Indole-3-carboxylic acid

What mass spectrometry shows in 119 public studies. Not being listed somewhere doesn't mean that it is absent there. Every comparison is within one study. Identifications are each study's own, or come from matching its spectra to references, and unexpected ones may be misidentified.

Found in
- feces (Mus musculus) [18 studies]
- blood plasma (Homo sapiens) [12 studies]
- feces (Homo sapiens) [11 studies]
- blood serum (Mus musculus) [11 studies]
- cecal contents (Mus musculus) [7 studies]
- blood serum (Homo sapiens) [5 studies]
- cecal contents (Gallus gallus) [4 studies]
- urine (Homo sapiens) [4 studies]
- colon contents (Mus musculus) [4 studies]
- liver (Mus musculus) [3 studies]
- blood plasma (Rattus norvegicus) [3 studies]
- cecal contents (Rattus norvegicus) [3 studies]
- blood serum (Rattus norvegicus) [3 studies]
- leaf (Arabidopsis thaliana) [2 studies]
- intestinal contents (Mus musculus) [2 studies]
- seed (Amaranthus caudatus) [1 study]
- seed (Amaranthus cruentus) [1 study]
- seed (Amaranthus hypochondriacus) [1 study]
- leaf (Arabidopsis thaliana with Botrytis cinerea) [1 study]
- whole plant (Arabidopsis thaliana) [1 study]
- liver (Bos grunniens) [1 study]
- rumen fluid (Bos taurus) [1 study]
- guard cells (Brassica napus) [1 study]
- leaf (Camelina sativa) [1 study]
- hypocotyl (Cucurbita moschata) [1 study]
- feces (Felis catus) [1 study]
- cecum (Gallus gallus) [1 study]
- jejunal contents (Gallus gallus) [1 study]
- colostrum (Homo sapiens) [1 study]
- SCC13 cells (Homo sapiens) [1 study]
- ascending aorta (Homo sapiens) [1 study]
- feces (Manis javanica with Manis pentadactyla) [1 study]
- brain (Mus musculus) [1 study]
- colon (Mus musculus) [1 study]
- blood plasma (Mus musculus) [1 study]
- urine (Mus musculus) [1 study]
- placenta (Mus musculus) [1 study]
- fetal serum (Mus musculus) [1 study]
- heart (Mus musculus) [1 study]
- grain (Oryza sativa) [1 study]
- colonic contents (Ovis aries) [1 study]
- feces (Ovis aries) [1 study]
- rumen contents (Ovis aries) [1 study]
- feces (Rattus norvegicus) [1 study]
- flower (Salix songarica) [1 study]
- leaf (Salix songarica) [1 study]
- leaf (Solanum tuberosum) [1 study]
- blood serum (Sus scrofa) [1 study]
- supragingival dental plaque (microbial community with Homo sapiens) [1 study]
- stinky tofu brine (microbial community with Glycine max) [1 study]
- cecal microbiota culture (microbial community with Mus musculus) [1 study]

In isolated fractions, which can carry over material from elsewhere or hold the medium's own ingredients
- root exudates (Brassica rapa) [1 study]
- duodenum, mucus (Camelus bactrianus) [1 study]
- jejunum, mucus (Camelus bactrianus) [1 study]
- ileum, mucus (Camelus bactrianus) [1 study]
- cultured cells, culture medium (Morganella morganii) [1 study]
- proximal colon, mucus (Mus musculus) [1 study]
- mid colon, mucus (Mus musculus) [1 study]
- cultured cells, culture medium (Proteus mirabilis) [1 study]
- cultured cells, culture medium (Providencia stuartii) [1 study]

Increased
- human feces | inflammatory bowel disease vs healthy controls | 1.9-fold (n=43)
- leaves of 5-6-week-old Arabidopsis thaliana plants | ino80 mutant vs wild type, 0 h after inoculation | 1.7-fold (n=6)
- Changsha stinky tofu fermentation brine | 15 days vs 0 days of fermentation | 2.8-fold (n=6)
- Changsha stinky tofu fermentation brine | 30 days vs 0 days of fermentation | 9.5-fold (n=6)
- Changsha stinky tofu fermentation brine | 45 days vs 0 days of fermentation | 15-fold (n=6)
- Changsha stinky tofu fermentation brine | 60 days vs 0 days of fermentation | 9.2-fold (n=6)
- urine of female C57BL/6 mice | TCDD 10 µg/kg vs sesame oil vehicle (every 4 days, day 26) | 2-fold (n=5)
- urine of female C57BL/6 mice | TCDD 30 µg/kg vs sesame oil vehicle (every 4 days, day 26) | 2.9-fold (n=4)

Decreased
- cecal content of 7-week-old female C57BL/6 mice | Charles River (hyperparasitemia-susceptible) vs Jackson (resistant) vendor mice | 1.5-fold (n=6)
- colonic contents of male C57BL/6 mice | DSS-induced colitis vs healthy | 24-fold (n=8)
- feces of mice | cefoperazone in drinking water vs clean water | 6.7-fold (n=5)
- feces of female mice | oncolytic VSVΔ51 injection vs PBS | 4.6-fold (n=4)
- feces of pet cats | alimentary small cell lymphoma vs healthy | 1.8-fold (n=11)
- feces of female C57BL/6J mice | antibiotic treatment vs untreated | 15-fold (n=8)
- mature unmilled grains of Asian rice (Oryza sativa) varieties | red rice varieties vs brown rice varieties | 1.9-fold (n=4)
- mucus layer scraped from the mid colon of mice | 4-day antibiotics vs untreated, mid colon | 2.7-fold (n=8)
- mucus layer scraped from the proximal colon of mice | 4-day antibiotics vs untreated, proximal colon | 3.8-fold (n=8)
- mature grains of Amaranthus cruentus | cultivar Hopi Red Dye vs Golden Giant | 2.5-fold (n=3)